# Glucoiberin

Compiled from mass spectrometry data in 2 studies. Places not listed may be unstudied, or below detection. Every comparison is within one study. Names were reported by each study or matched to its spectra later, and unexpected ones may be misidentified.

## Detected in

* seedling (Arabidopsis thaliana)	1 study
* flower (Arabidopsis thaliana)	1 study

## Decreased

* ahp2,3,5 triple mutant vs wild type, without NaCl [whole 11-day-old Arabidopsis thaliana seedlings grown on agar plates]: 2.9x (n=3)
* arr1,10,12 triple mutant vs wild type, without NaCl [whole 11-day-old Arabidopsis thaliana seedlings grown on agar plates]: 3.5x (n=3)
* ahp2,3,5 triple mutant vs wild type, both 200 mM NaCl for 24 h [whole 11-day-old Arabidopsis thaliana seedlings grown on agar plates]: 2.7x (n=3)
* arr1,10,12 triple mutant vs wild type, both 200 mM NaCl for 24 h [whole 11-day-old Arabidopsis thaliana seedlings grown on agar plates]: 3.1x (n=3)